## Diel profile of leaf metabolites in Agave americana over a 24-hour cycle

In crassulacean acid metabolism (CAM) plants such as Agave, CO2 is taken up at night and stored as malic acid in the vacuole. During the day the malic acid is decarboxylated behind closed stomata to feed the Calvin cycle. Leaves of potted Agave americana grown on a 12-hour photoperiod were sampled every three hours by clock time across one day. Extracts were analysed by GC-MS of trimethylsilyl derivatives.

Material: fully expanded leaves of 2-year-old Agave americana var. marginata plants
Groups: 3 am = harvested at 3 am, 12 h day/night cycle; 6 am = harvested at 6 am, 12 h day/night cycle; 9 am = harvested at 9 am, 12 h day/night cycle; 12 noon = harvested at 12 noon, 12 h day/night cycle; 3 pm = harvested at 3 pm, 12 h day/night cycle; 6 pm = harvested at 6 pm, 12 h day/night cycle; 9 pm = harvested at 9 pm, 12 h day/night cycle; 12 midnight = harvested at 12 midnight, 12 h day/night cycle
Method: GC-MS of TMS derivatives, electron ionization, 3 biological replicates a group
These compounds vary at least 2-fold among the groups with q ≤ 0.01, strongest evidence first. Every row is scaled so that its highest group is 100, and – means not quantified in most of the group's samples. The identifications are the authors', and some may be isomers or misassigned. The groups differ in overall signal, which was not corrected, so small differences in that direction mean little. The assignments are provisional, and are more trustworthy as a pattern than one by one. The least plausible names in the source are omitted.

compound	3 am	6 am	9 am	12 noon	3 pm	6 pm	9 pm	12 midnight
Ascorbic acid	19	86	100	55	8	1	6	19
Piscidic acid	23	25	27	37	100	68	68	48
Malic acid	70	100	96	57	24	23	31	40
Threonic acid 1,4-lactone	37	46	26	34	100	90	90	55
Phosphate	84	84	97	100	40	18	37	88
Fumaric acid	56	97	100	49	36	25	38	55
Linoleic acid	62	64	25	48	79	100	91	95
4-Hydroxyphenylpyruvic acid	57	66	27	45	68	62	80	100
Aconitic acid	46	70	100	52	31	17	31	54
alpha-Linolenic acid	73	79	30	43	77	100	98	91
Sucrose	43	50	24	51	100	87	75	74
Glyceric acid	43	45	44	45	100	54	51	50
Succinic acid	45	59	44	25	100	68	51	67
myo-Inositol	39	35	33	40	100	91	86	72
Dihydroxyacetone	32	57	28	46	44	46	60	100

Malic, fumaric and aconitic acids are highest at 6 to 9 am and lowest at 3 to 6 pm. This matches overnight acid accumulation followed by daytime decarboxylation. Ascorbic acid peaks at 9 am and drops to a small fraction of that by 6 pm, while sucrose, myo-inositol, piscidic acid and threonic acid 1,4-lactone reach their highest levels at 3 pm.